## SM 39:2;O2

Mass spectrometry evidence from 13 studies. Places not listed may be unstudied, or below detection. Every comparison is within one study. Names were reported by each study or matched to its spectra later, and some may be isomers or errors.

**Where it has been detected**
  blood plasma (Homo sapiens); 5 studies
  blood serum (Mus musculus); 2 studies
  heart (Mus musculus); 2 studies
  skeletal muscle (Homo sapiens); 1 study
  breast milk (Homo sapiens); 1 study
  blood serum (Homo sapiens); 1 study
  epididymal white adipose tissue (Mus musculus); 1 study
  liver (Mus musculus); 1 study
  visceral white adipose tissue (Mus musculus); 1 study
  blood serum (Rattus norvegicus); 1 study

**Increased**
  high-fat diet vs standard diet, wild type, in blood serum of adult male C57BL/6J mice: 1.9× (n=4)
  high-fat diet vs standard diet, NQO1 transgenic, in blood serum of adult male C57BL/6J mice: 1.8× (n=5)
  high-fat diet vs standard diet, NQO1 transgenic, in liver of adult male C57BL/6J mice: 1.7× (n=5)